Title: Phenylacetyltaurine

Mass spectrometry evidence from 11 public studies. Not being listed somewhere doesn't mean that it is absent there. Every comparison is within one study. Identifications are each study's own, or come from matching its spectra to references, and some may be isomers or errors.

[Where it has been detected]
blood serum (Mus musculus); 5 studies
urine (Homo sapiens); 2 studies
meconium (Homo sapiens); 1 study
feces (Homo sapiens); 1 study
cecal contents (Mus musculus); 1 study
blood plasma (Mus musculus); 1 study
prostate (Mus musculus); 1 study
fetal serum (Mus musculus); 1 study
liver (Mus musculus); 1 study

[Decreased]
calorie restriction (fasted overnight) vs ad libitum feeding (not fasted) [blood serum of 87-week-old female C57BL/6J mice]: 1.8-fold (n=8)